NAD-related metabolites in urine of people with Parkinson's disease before nicotinamide riboside treatment

Urine was collected from people with idiopathic Parkinson's disease at the baseline visit of a placebo-controlled trial, before they began oral nicotinamide riboside, a vitamin B3 form that cells convert into NAD+. A targeted liquid chromatography–mass spectrometry panel measured NAD precursors, nicotinamide breakdown products and methionine-cycle metabolites.

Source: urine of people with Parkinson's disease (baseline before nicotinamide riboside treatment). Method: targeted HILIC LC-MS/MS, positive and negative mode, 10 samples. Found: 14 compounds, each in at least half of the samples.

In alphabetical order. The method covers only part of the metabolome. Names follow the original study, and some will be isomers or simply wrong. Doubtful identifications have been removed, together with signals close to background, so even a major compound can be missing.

• 1-Methylnicotinamide
• Adenosine
• Homocysteine
• N1-Methyl-2-pyridone-5-carboxamide
• N1-Methyl-4-pyridone-3-carboxamide
• Nicotinamide
• Nicotinamide N-oxide
• Nicotinamide riboside
• Nicotinic acid
• Nicotinic acid mononucleotide
• Nicotinic acid riboside
• NMN
• S-Adenosylhomocysteine
• S-Adenosylmethionine

The panel spans the NAD precursors (nicotinamide, nicotinic acid, their ribosides and mononucleotides), the methylated and oxidised nicotinamide catabolites, and the methyl-donor pair S-adenosylmethionine and S-adenosylhomocysteine together with homocysteine. Because this is a small targeted list, it describes which pathway members are detectable in urine and not the urine metabolome as a whole.